**TG 20:1_36:2**

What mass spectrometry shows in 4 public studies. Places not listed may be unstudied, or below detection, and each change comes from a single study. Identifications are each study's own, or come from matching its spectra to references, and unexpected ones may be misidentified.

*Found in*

N/TERT-1 cells (Homo sapiens)  1 study
786-O xenograft tumor (Homo sapiens with Mus musculus)  1 study
breast cancer cell lines (Homo sapiens)  1 study
EO771 cells (Mus musculus)  1 study

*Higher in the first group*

mouse EO771 breast cancer cells; palmitoleic acid (5 µM, 2 days) vs DMSO: 2.6x (n=3)